Title: Amine metabolites in human Calu-3 lung cells infected with SARS-CoV-2 versus mock

Calu-3 human lung adenocarcinoma cells were infected with SARS-CoV-2 at a multiplicity of 0.1 or exposed to heat-inactivated virus for 24 hours. Amino acids, polyamines and related amines were then measured by benzoyl chloride derivatization and liquid chromatography with mass spectrometry, and values were scaled to cell counts. Polyamines such as putrescine, spermidine and spermine are interconverted through acetylation by SAT1, an interferon-stimulated enzyme, and they influence autophagy.

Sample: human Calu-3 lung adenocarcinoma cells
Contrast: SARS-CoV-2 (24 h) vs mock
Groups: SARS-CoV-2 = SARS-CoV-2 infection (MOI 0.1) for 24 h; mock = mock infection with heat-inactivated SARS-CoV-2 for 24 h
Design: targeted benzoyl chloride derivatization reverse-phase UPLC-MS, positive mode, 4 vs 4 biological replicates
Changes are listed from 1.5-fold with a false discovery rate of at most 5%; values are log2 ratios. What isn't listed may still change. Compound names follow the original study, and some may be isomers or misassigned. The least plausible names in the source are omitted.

Of 47 compounds compared, 11 were higher and none lower in “SARS-CoV-2” than in “mock”.

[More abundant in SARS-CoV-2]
{"molecule": "N-Acetylputrescine", "log2 ratio": "+2.0"}
{"molecule": "Putrescine", "log2 ratio": "+2.0"}
{"molecule": "gamma-Glu-Cys", "log2 ratio": "+1.9"}
{"molecule": "Spermidine", "log2 ratio": "+1.6"}
{"molecule": "N1-Acetylspermine", "log2 ratio": "+1.4"}
{"molecule": "Spermine", "log2 ratio": "+1.3"}
{"molecule": "Asparagine", "log2 ratio": "+1.0"}
{"molecule": "Glutamine", "log2 ratio": "+0.9"}
{"molecule": "Methionine", "log2 ratio": "+0.7"}
{"molecule": "N1-Acetylspermidine", "log2 ratio": "+0.7"}
{"molecule": "Phenylalanine", "log2 ratio": "+0.6"}

The polyamine pathway dominates the increases: putrescine, N-acetylputrescine, spermidine, spermine and both acetylated polyamines all rise with infection. The rise in acetylated forms and putrescine is consistent with increased SAT1-driven polyamine catabolism in infected cells. Asparagine, glutamine, methionine and phenylalanine also rise, by 1.5- to 2-fold.